Small molecules and lipids in serum of control C57BL/6 mice, positive-mode LC-MS

Male C57BL/6 mice drank plain water for 28 days, received saline into the trachea, and were bled 8 hours later. They are the untreated controls in a study of LPS-induced acute lung injury and pretreatment with an aqueous extract of Artemisia argyi. Compounds were annotated by untargeted database matching, so the names are putative.

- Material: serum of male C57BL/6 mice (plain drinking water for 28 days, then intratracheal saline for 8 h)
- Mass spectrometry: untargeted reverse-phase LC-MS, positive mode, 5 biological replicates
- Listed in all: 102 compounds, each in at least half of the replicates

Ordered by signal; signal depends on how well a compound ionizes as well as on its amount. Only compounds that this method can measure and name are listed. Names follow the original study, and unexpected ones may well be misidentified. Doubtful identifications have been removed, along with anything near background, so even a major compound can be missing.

- LPC 18:0
- LPC 22:6
- LPC 20:4
- LPC 18:1
- PC 16:0_20:4
- LPC 20:5
- LPC 20:3
- PC 16:1_20:4
- CAR 2:0
- LPC 16:1
- LPC 18:3
- Tryptophan
- Hypoxanthine
- CAR 18:1
- CAR 16:0
- Creatine
- Isoleucine
- Phenylalanine
- LPC 15:0
- Proline
- Tyrosine
- LPC 20:0
- LPE 16:0
- CAR 18:2
- Choline
- LPC 20:2
- 5-Aminovaleric acid betaine
- Valine
- LPE 18:1
- CAR 18:0
- Methionine
- LPC O-18:0
- Carnitine
- PE 16:0_22:6
- CAR 14:0
- Corticosterone
- PC 14:0_18:1
- Uric acid
- S1P
- CAR 20:4
- CAR 4:0
- Glycerophosphocholine
- Glutamine
- Sphinganine
- PC 32:2
- CAR 12:0
- gamma-Glu-Ile
- CAR 3:0
- Biliverdin
- Ergothioneine
- Citrulline
- Sphingosine
- gamma-Glu-Phe
- LPE P-16:0
- CAR 6:0
- CAR 14:2
- LPE P-18:0
- Serotonin
- CAR 4:0;OH
- N-Acetylglucosamine
- Deoxycarnitine
- LPC 22:4
- Lysine
- Alanine
- Creatinine
- N-Acetylalanine
- Indole-3-propionic acid
- Trimethylamine N-oxide
- CAR 12:1
- gamma-Glu-Tyr
- N6-Acetyllysine
- Hyocholic acid
- Indolelactic acid
- Spermidine
- CAR 10:0
- PC 14:0_16:0
- 2-Methylbutyrylcarnitine
- CAR 5:0
- 2-Aminoadipic acid
- Cytidine
- Kynurenine
- Histidine
- CAR 8:0
- Cysteine-glutathione disulfide
- N6,N6,N6-Trimethyllysine
- 2-Aminobutyric acid
- gamma-Glu-Gly
- 7-Ketodeoxycholic acid
- 4-Hydroxyproline
- Indole-3-acetic acid
- Deoxyuridine
- Genistein
- Ornithine
- Deoxycytidine
- Methionine sulfoxide
- 1-Methylguanosine
- 5-Hydroxyindoleacetic acid
- 1-Methyladenosine
- Nicotinamide
- 1-Methylhistamine
- Kynurenic acid
- N1-Acetylspermidine

Lysophosphatidylcholines dominate, led by LPC 18:0, LPC 22:6 and LPC 20:4. Acetylcarnitine (CAR 2:0) and long-chain acylcarnitines follow, along with common amino acids, creatine and hypoxanthine. Corticosterone, the main glucocorticoid in rodents, is also detected.